Title: High-fat diet versus normal chow: serum metabolites in rats (negative ion mode)

Sprague-Dawley rats were fed a high-fat diet to induce metabolic-associated fatty liver disease, or standard chow as a control. Serum was compared by untargeted hydrophilic interaction (HILIC) LC-MS in negative ionisation mode.

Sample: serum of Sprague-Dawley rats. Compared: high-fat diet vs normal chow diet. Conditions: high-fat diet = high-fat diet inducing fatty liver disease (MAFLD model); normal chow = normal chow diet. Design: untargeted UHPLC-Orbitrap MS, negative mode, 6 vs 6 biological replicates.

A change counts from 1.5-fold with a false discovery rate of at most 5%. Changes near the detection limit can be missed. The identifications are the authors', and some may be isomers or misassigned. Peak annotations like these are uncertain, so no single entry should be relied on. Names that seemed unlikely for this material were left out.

Of 62 compounds compared, 3 were higher and 9 lower in “high-fat diet” than in “normal chow”.

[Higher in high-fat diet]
PE 18:0_22:6: 2.3x, 6/6 agree; PE 18:0_20:4: 1.8x, 6/6 agree; LPE P-18:1: 1.8x, 6/6 agree.

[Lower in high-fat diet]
9-OxoODE: 2.7x, 6/6 agree; Tetradecanedioic acid: 2.5x, 6/6 agree; Pentadecanoic acid: 2x, 6/6 agree; 13-HODE: 1.9x, 6/6 agree; Heptadecanoic acid: 1.7x, 5/6 agree; alpha-Linolenic acid: 1.7x, 6/6 agree; Isobutyrylglycine: 1.6x, 5/6 agree; EPA: 1.6x, 5/6 agree; Pantoic acid: 1.6x, 6/6 agree.

On the high-fat diet, serum omega-3 fatty acids (alpha-linolenic acid, EPA), the odd-chain fatty acids 15:0 and 17:0, and the oxidised linoleate products 9-OxoODE and 13-HODE are lower, while phosphatidylethanolamines carrying 22:6 or 20:4 are higher. The two diets differ in fat source and fibre, so many of these shifts reflect dietary intake as well as liver metabolism.